**Cer 40:1**

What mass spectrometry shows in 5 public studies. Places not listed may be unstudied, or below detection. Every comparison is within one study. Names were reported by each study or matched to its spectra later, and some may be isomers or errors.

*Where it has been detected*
  breast cancer cell lines (Homo sapiens) — 1 study
  neuroblastoma PDX-derived organoid cells (Homo sapiens) — 1 study
  blood plasma (Homo sapiens) — 1 study
  blood serum (Homo sapiens) — 1 study
  liver (Rattus norvegicus) — 1 study